## Myrcene

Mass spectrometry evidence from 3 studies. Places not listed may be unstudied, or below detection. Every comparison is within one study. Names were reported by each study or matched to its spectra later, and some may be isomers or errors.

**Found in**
* leaf (Medicago truncatula): 1 study
* needle (Pinus nigra): 1 study
* berry (Vitis vinifera): 1 study

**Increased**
* EL36 vs EL35 berries, cultivar Italia, in berry juice of Vitis vinifera table grapes (free and glycoside-bound terpenes combined): 4.4× (n=3)
* EL38 (ripe) vs EL35 berries, cultivar Italia, in berry juice of Vitis vinifera table grapes (free and glycoside-bound terpenes combined): 28× (n=3)
* EL36 vs EL35 berries, cultivar Xiangfei, in berry juice of Vitis vinifera table grapes (free and glycoside-bound terpenes combined): 22× (n=3)
* EL38 (ripe) vs EL35 berries, cultivar Xiangfei, in berry juice of Vitis vinifera table grapes (free and glycoside-bound terpenes combined): 13× (n=3); this study has 3 more such comparisons